## Polar metabolites identified in heart tissue of aged mice

Hearts were taken from 83-week-old mice that had eaten either a control diet or a glutamine-supplemented diet for the preceding two months. Polar metabolites were extracted with methanol, chloroform and water and analysed by hydrophilic-interaction liquid chromatography with high-resolution mass spectrometry in negative ion mode. Compounds were named by matching accurate mass and retention time to authentic standards. The study asks whether restoring glutamine, which the aging heart takes up less well, counters age-related decline in heart function.

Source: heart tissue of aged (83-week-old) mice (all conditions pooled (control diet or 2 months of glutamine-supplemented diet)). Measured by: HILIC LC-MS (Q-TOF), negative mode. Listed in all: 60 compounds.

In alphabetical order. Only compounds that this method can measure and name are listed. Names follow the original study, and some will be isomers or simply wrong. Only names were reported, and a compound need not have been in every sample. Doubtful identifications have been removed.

  1-Methylhistidine
  2-Hydroxycaproic acid
  2-Oxoglutaric acid
  2-Phosphoglyceric acid
  3-Hydroxy-3-methylglutaric acid
  3-Hydroxybutyric acid
  Acetoacetic acid
  Adenosine
  ADP
  Alanine
  AMP
  Anserine
  Asparagine
  Aspartic acid
  ATP
  Carnosine
  cGMP
  Citric acid
  Citrulline
  Creatine
  Creatinine
  Cystine
  Dihydroxyacetone phosphate
  Dimethylglycine
  Fructose
  Fructose 1,6-bisphosphate
  Glucose
  Glucose 1-phosphate
  Glucose 6-phosphate
  Glutamic acid
  Glutamine
  Glutathione
  Glutathione disulfide
  Glycine
  GMP
  Hydroxyproline
  IMP
  Isoleucine
  Lactic acid
  Leucine
  Lysine
  Malic acid
  Methionine
  N-Acetylaspartic acid
  Phenylalanine
  Phosphoenolpyruvic acid
  Proline
  Pyruvic acid
  Ribose
  Ribose 5-phosphate
  scyllo-Inositol
  Serine
  Succinic acid
  Taurine
  Threonine
  Tryptophan
  Tyrosine
  UDP
  Uridine
  Valine

The names span much of central energy metabolism: glycolytic intermediates from glucose 6-phosphate to phosphoenolpyruvate and pyruvate, TCA-cycle acids such as citrate, 2-oxoglutarate, succinate and malate, the adenine nucleotides ATP, ADP and AMP with the nucleoside adenosine, and creatine with creatinine. The ketone bodies 3-hydroxybutyrate and acetoacetate, the histidine dipeptides carnosine and anserine, and taurine also appear, which fits the heart's use of ketones and its store of these muscle-type compounds. The list pools both diets, so it cannot show which compounds respond to glutamine.